Ribulose 5-phosphate

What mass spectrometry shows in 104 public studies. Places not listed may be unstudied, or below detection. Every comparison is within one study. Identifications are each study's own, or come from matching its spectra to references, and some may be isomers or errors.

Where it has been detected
• liver (Mus musculus): 11 studies
• heart (Mus musculus): 5 studies
• longissimus dorsi muscle (Ovis aries): 3 studies
• cultured cells (Candida glabrata): 2 studies
• gastrocnemius muscle (Mus musculus): 2 studies
• feces (Mus musculus): 2 studies
• liver (Rattus norvegicus): 2 studies
• cultured cells (Staphylococcus aureus): 2 studies
• salivary gland (Aedes aegypti): 1 study
• skin (Ahaetulla prasina): 1 study
• root (Arabidopsis thaliana): 1 study
• shoot (Arabidopsis thaliana): 1 study
• polyp (Aurelia coerulea): 1 study
• polyp (Aurelia coerulea with Bacillus paramycoides): 1 study
• leaf (Avena sativa): 1 study
• cultured cells (Bacteria): 1 study
• liver (Bos taurus): 1 study
• cultured cells (Chlorella sp.): 1 study
• cultured cells (Chromochloris zofingiensis): 1 study
• fruit pith (Citrus reticulata): 1 study
• sperm (Crassostrea gigas): 1 study
• oocytes (Crassostrea gigas): 1 study
• intestinal contents (Cyprinus carpio): 1 study
• mycelium (Cytospora chrysosperma): 1 study
• larva (Danio rerio): 1 study
• head (Drosophila melanogaster): 1 study
• muscle (Drosophila melanogaster): 1 study
• brain (Eleutheronema tetradactylum): 1 study
• cultured cells (Enterococcus faecalis): 1 study
• liver (Gallus gallus): 1 study
• leaf (Ginkgo biloba): 1 study
• root (Glycine max): 1 study
• liver (Homo sapiens): 1 study
• heart (Homo sapiens): 1 study
• HepG2 cells (Homo sapiens): 1 study
• Huh7 cells (Homo sapiens): 1 study
• red blood cells (Homo sapiens): 1 study
• HEK293 cells (Homo sapiens): 1 study
• diabetic foot ulcer (Homo sapiens with Staphylococcus aureus): 1 study
• left atrial appendage (Homo sapiens): 1 study
• platelets (Homo sapiens): 1 study
• A549 cells (Homo sapiens): 1 study
• A549 cells (Homo sapiens with Alphainfluenzavirus influenzae): 1 study
• ciPTEC cells (Homo sapiens): 1 study
• HEK293T cells (Homo sapiens): 1 study
• THP-1 cells (Homo sapiens): 1 study
• MCF-7 cells (Homo sapiens): 1 study
• MDA-MB-231 cells (Homo sapiens): 1 study
• ciPTEC-14.4 cells (Homo sapiens): 1 study
• small cell lung cancer cells (Homo sapiens): 1 study
• Lu-139 xenograft tumor (Homo sapiens with Mus musculus): 1 study
• xenograft tumor (Homo sapiens with Mus musculus): 1 study
• neuroepithelial stem cells (Homo sapiens): 1 study
• regulatory T cells (Homo sapiens): 1 study
• colorectum (Homo sapiens): 1 study
• mycelium (Kitasatospora aureofaciens): 1 study
• cultured cells (Komagataella phaffii): 1 study
• chondrocytes (Mus musculus): 1 study
• placenta (Mus musculus): 1 study
• femur (Mus musculus): 1 study
• heart left ventricle (Mus musculus): 1 study
• medial prefrontal cortex (Mus musculus): 1 study
• BV-2 cells (Mus musculus): 1 study
• frontal lobe (Mus musculus): 1 study
• 4T1 tumor (Mus musculus): 1 study
• kidney (Mus musculus): 1 study
• cecal contents (Mus musculus): 1 study
• liver tumor (Mus musculus): 1 study
• J2 macrophages (Mus musculus): 1 study
• J2 macrophages (Mus musculus with Cowpox virus): 1 study
• stomach (Mus musculus): 1 study
• embryonic fibroblasts (Mus musculus): 1 study
• bone marrow-derived macrophages (Mus musculus): 1 study
• cerebral cortex (Mus musculus): 1 study
• macrophages (Mus musculus): 1 study
• leaf (Nicotiana benthamiana): 1 study
• longissimus dorsi muscle (Oryctolagus cuniculus): 1 study
• seed (Oryza sativa): 1 study
• rhizome (Paris polyphylla): 1 study
• fruiting body (Pleurotus geesteranus): 1 study
• root (Prunus mume with Prunus persica): 1 study
• root (Prunus mume): 1 study
• esophagus (Rattus norvegicus): 1 study
• shoot (Solanum tuberosum): 1 study
• cultured cells (Streptococcus pyogenes): 1 study
• cervix (Sus scrofa): 1 study
• jejunum (Sus scrofa): 1 study
• sausage (Sus scrofa): 1 study
• fruiting body (Tremella fuciformis): 1 study
• cultured cells (Yarrowia lipolytica): 1 study
• leaf (Zea mays): 1 study

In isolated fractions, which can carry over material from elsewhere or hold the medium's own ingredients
• duodenum, mucus (Camelus bactrianus): 1 study
• jejunum, mucus (Camelus bactrianus): 1 study
• ileum, mucus (Camelus bactrianus): 1 study
• cultured cells, culture medium (Limosilactobacillus fermentum): 1 study

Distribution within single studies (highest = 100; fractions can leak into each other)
• Camelus bactrianus: duodenum mucus 100, jejunum mucus 11, ileum mucus 10

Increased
• influenza A H1N1 (WSN) infection vs mock, in human A549 lung adenocarcinoma cells: 2.6x (n=6)
• phage-resistant mutant WRP vs wild type, in enterotoxigenic Escherichia coli (ETEC) cells grown 18 h in LB medium: 2.8x (n=6)
• pooled human serum vs RPMI 1640 medium, in cells of Streptococcus pyogenes strain PS006 (M28): 2.3x (n=6)
• 3-bromopyruvate (2 h) vs water vehicle, in human Hep-G2 hepatoblastoma cells: 1.7x (n=4)
• menadione (2 h) vs DMSO vehicle, in human Hep-G2 hepatoblastoma cells: 2.5x (n=4)
• PEG-6000 osmotic stress (48 h) vs before treatment, in leaves of Zea mays B73 seedlings: 3.2x (n=3)
• PEG-6000 osmotic stress (96 h) vs before treatment, in leaves of Zea mays B73 seedlings: 2.8x (n=3)
• GNE-617 vs untreated, both on niacin-free diet, in subcutaneous xenograft tumors of human Lu-139 small cell lung cancer cells in NOG mice: 2.1x (n=4)
• salt stress vs untreated, in roots of soybean (Glycine max) plants: 190x (n=4)
• 6 days of water withholding vs well watered, BRL3 overexpressor, in roots of 4-week-old soil-grown Arabidopsis thaliana plants: 1.9x (n=4)
• NAMPT inhibitor FK866 (48 h) vs untreated, in human small cell lung cancer cell lines (87-5, NCI-H209, Lu-139, MS-1): 3.9x (n=4)

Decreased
• Sphingomonas paucimobilis-conditioned vs uninoculated LB medium, in LB broth culture supernatant for Sphingomonas paucimobilis: 1.8x (n=3)
• human serum vs RPMI medium, in Staphylococcus aureus strain BPH2760 cells: 2.1x (n=6)
• human serum vs RPMI medium, in Staphylococcus aureus strain BPH2986 cells: 1.5x (n=6)
• myocardial ischemia-reperfusion (infarct border zone) vs sham, in left ventricular myocardium of male C57BL/6J mice: 2.5x (n=8)
• unilateral ischemia-reperfusion vs sham surgery (day 10), in kidney of adult male C57BL/6 mice: 3.3x (n=4)
• 48 h re-watering vs 96 h PEG-6000 osmotic stress, in leaves of Zea mays B73 seedlings: 2.6x (n=3)
• heat stress (39 °C, 10 h/day, 7 days) vs normal temperature, both with saline gavage, in liver of 8-week-old Kunming mice: 5x (n=3)

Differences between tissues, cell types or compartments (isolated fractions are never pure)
• ileal vs duodenal Peyer's patches, in Camelus bactrianus mucus: 8.4x lower (n=6)